Sugar phosphates and related polar metabolites detected in human iPSC-derived engineered heart tissues

Three-dimensional engineered heart tissues were built from cardiomyocytes derived from the WTC human induced pluripotent stem cell line, mixed with a small share of adult human cardiac fibroblasts and cast around flexible pillars so that contraction force could be recorded. The tissues were collected untreated or after 24 or 48 hours with vehicle or the anthracycline doxorubicin, a chemotherapy drug known for damaging the heart, and polar metabolites were extracted directly on the pillars. This list comes from a targeted ion-pair LC-MS/MS method aimed at central carbon metabolism, so it reflects a predefined panel rather than an open survey.

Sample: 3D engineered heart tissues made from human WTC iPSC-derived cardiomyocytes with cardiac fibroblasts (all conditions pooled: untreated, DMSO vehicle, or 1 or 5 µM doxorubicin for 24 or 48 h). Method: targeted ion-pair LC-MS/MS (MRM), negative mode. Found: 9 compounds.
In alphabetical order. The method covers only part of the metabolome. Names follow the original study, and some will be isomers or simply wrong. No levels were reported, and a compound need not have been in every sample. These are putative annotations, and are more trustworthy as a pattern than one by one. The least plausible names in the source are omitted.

- Fructose 6-phosphate
- Gluconic acid or Mannonic acid
- Glucose 1-phosphate
- Glucose 6-phosphate
- Lactic acid
- N-Acetylglucosamine 6-phosphate
- N-Acetylmannosamine 6-phosphate
- N-Acetylneuraminic acid
- Ribose 5-phosphate

The detected compounds are mostly phosphorylated sugars from glycolysis, glycogen metabolism and the pentose phosphate pathway, together with lactic acid and intermediates of the hexosamine and sialic acid pathways. Because the method is targeted, compounds that are not listed may simply not have been on the panel.